# Metabolite differences between natural forage from a saline-alkali and a non-saline alpine pasture in Qinghai, China (HILIC LC-MS, negative mode)

Mixed natural forage was cut on consecutive days in late August 2023 from two Qinghai pastures at similar altitude. One lies in a saline-alkali area of Gonghe County, with about 28 plant species. The other is a non-saline area of Haiyan County, with about 21 species. The herbage was surveyed by untargeted HILIC mass spectrometry, and such forage is grazed by Tibetan sheep.

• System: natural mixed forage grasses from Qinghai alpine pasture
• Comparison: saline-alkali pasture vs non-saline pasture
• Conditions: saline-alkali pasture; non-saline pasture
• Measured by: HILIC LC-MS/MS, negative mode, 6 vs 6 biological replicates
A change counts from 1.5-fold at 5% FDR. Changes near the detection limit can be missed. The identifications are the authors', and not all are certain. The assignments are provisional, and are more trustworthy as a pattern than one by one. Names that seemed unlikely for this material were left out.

Of 81 compounds compared, 11 were higher and 6 lower in “saline-alkali pasture” than in “non-saline pasture”.

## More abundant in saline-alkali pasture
• Proline	15x
• Isorhamnetin 3-galactoside	7.4x
• Allantoic acid	5.8x
• Luteolin	3.6x
• PE 36:4	3.6x
• LPA 16:0	3.4x
• GMP	3.2x
• UMP	3.2x
• UDP-glucose	2.7x
• Succinic acid	2.2x
• Glutamine	1.6x

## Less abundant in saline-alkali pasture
• 9-HOTrE	5.7x
• Coumaroylquinic acid (tentative)	4.6x
• 9,12,13-TriHODE	4.1x
• Palmitic acid	3.8x
• LPC 16:0	3.5x
• Threonic acid	2.9x

Proline, a common osmolyte in plants under salt stress, is the largest increase in the saline-alkali forage, along with several flavonoids and nucleotides. Oxylipins derived from linolenic acid and a coumaroylquinic ester are lower. The two pastures differ in location and species composition as well as in soil salinity, so these differences describe the two plant communities and cannot be attributed to salt alone.